## Amines and alkaloids in Ephedra monosperma stems at the first developmental stage

Ephedra has green, jointed stems that carry out most of its photosynthesis, and these stems are the traditional source of ephedrine. Stems were collected in late May from wild Ephedra monosperma in Qinghai, China, freeze-dried, extracted in methanol and profiled by targeted LC-MS/MS. Ephedrine, pseudoephedrine and methylephedrine are related phenylpropylamino alkaloids that the plant makes from phenylalanine.

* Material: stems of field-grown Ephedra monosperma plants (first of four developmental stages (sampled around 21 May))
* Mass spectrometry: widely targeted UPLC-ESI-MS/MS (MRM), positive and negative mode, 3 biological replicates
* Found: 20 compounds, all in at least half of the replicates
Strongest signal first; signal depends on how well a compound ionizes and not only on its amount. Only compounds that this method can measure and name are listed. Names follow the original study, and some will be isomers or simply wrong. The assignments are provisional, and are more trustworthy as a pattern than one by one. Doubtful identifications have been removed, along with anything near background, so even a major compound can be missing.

* Ephedrine
* Methylephedrine
* Spermine
* Trigonelline
* Pipecolic acid
* Cadaverine
* Pseudoephedrine
* Phosphocholine
* Feruloylputrescine
* Pyridoxamine
* Tyramine (tentative)
* Dihydrozeatin riboside
* Nicotianamine
* Agmatine
* Allantoin
* N-Acetylputrescine
* 2-Aminobutyric acid
* Zeatin
* Spermidine
* cis-Zeatin riboside

Ephedrine and its N-methylated form, methylephedrine, dominate the signal by a wide margin. Pseudoephedrine, the diastereomer of ephedrine, gives a much weaker signal. Polyamines such as spermine, cadaverine and agmatine also appear.